Metabolites detected by GC-MS in whole Drosophila melanogaster third instar larvae

Female wandering third instar larvae of Drosophila melanogaster were extracted whole with methanol, derivatised and analysed by gas chromatography-mass spectrometry. The flies shared a standardised nuclear genome but carried either Alstonville or Dahomey mitochondrial DNA, and they were reared on either a high-protein (1:2) or a high-carbohydrate (1:16) protein:carbohydrate diet. Dahomey mtDNA carries an amino acid change in the ND4 subunit of respiratory Complex I. Identifications are tentative matches to a spectral library.

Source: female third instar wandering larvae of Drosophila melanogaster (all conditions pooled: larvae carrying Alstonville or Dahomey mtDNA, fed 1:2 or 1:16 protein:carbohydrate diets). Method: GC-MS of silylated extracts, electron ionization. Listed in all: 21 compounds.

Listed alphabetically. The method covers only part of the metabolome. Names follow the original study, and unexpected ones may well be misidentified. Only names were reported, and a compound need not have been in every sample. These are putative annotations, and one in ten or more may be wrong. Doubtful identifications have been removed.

Alanine; Arachidic acid; Aspartic acid; beta-Alanine; Cysteine; Galactose; Gluconic acid; Glucose.
Glutaric acid; Hexose; Inosine; Inositol; Lactic acid; Maltose; Palmitic acid; Sorbitol.
Stearic acid; Succinic acid; Trehalose; Xanthine; Xylose.

The list includes trehalose, the main circulating sugar of insects, together with glucose, lactic acid, succinic acid, amino acids such as alanine and aspartic acid, and saturated fatty acids like palmitic and stearic acid. Sugars such as maltose and xylose may partly come from food in the larval gut.